Title: Metabolites detected in positive ion mode in shoots of in vitro potato plantlets grown with and without cadmium

Above-ground tissue of three-week-old potato plantlets (cultivar Atlantic) on half-strength MS medium was collected at 0, 7 and 21 days after transfer to medium containing 100 µM cadmium chloride or to cadmium-free control medium. Metabolites were measured by widely targeted LC-MS/MS in multiple reaction monitoring mode and identified from an in-house library. This list covers compounds reported in positive ion mode, pooled over all samples.

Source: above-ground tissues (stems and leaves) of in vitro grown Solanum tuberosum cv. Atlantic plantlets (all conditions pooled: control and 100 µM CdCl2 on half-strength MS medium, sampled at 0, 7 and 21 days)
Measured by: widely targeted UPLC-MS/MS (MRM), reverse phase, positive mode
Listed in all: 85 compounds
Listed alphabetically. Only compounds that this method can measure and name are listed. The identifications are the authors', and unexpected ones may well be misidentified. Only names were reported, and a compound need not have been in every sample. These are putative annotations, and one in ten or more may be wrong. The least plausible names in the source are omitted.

3-O-Feruloylquinic acid (tentative)
4-Hydroxycinnamic acid
5'-Methylthioadenosine
Adenosine (tentative)
Ala-Leu
Ala-Phe
AMP
Asp-Lys
Benzoic acid
Biotin
Bis(caffeoyl)spermidine
Calystegine B2
Cycloartenol
Dihydrocaffeoylputrescine
FA 18:3
Feruloylagmatine
Feruloylputrescine
gamma-Glu-Leu
gamma-Glu-Trp
gamma-Glu-Tyr
gamma-Glu-Val
Glu-Phe
Guanosine
Histidine
Hypoxanthine
Isoleucine (tentative)
Kukoamine A
Leu-Leu
Leu-Phe
Leu-Pro
Leucine (tentative)
LPC 14:0
LPC 16:0
LPC 16:1
LPC 18:0
LPC 18:1
LPC 18:2
LPC 18:3
LPE 16:0
LPE 16:1
LPE 18:0
LPE 18:1 (tentative)
LPE 18:2
LPE 18:3
Methionine
Methionine sulfoxide
MG 16:0 (tentative)
MG 18:1
MG 18:2 (tentative)
MG 18:3 (tentative)
Moupinamide (tentative)
N,N-Bis(dihydrocaffeoyl)spermidine
N-Feruloyloctopamine (tentative)
N-p-Coumaroyltyramine (tentative)
N-trans-Feruloyl-3'-O-methyldopamine
N1-Caffeoyl-N10-dihydrocaffeoylspermidine
Nicotianamine
Nicotinamide
p-Coumaroylputrescine
Pantothenic acid
Paprazine (tentative)
Phe-Ala
Phe-Ser
Phe-Thr
Phenylalanine
Phytosphingosine
Pro-Phe
Putrescine
Pyridoxal
Riboflavin
Rutin
S-Adenosylmethionine
Scopolin
Ser-Ile
Ser-Trp
Solanidine
Spermine
Thymidine
trans-Aconitic acid
trans-Zeatin O-glucoside
Tryptamine
Tyrosine (tentative)
Val-Leu
Val-Pro
Val-Val

Hydroxycinnamic acid amides stand out: conjugates of putrescine, spermidine, spermine, agmatine, tyramine and octopamine, including kukoamine A, which potato is known to make. Alkaloids typical of potato, such as the aglycone solanidine and the nortropane calystegine B2, are also listed, together with many lysophospholipids, amino acids and short dipeptides. The sulfur-related metabolites methionine, methionine sulfoxide, S-adenosylmethionine and 5'-methylthioadenosine were also detected.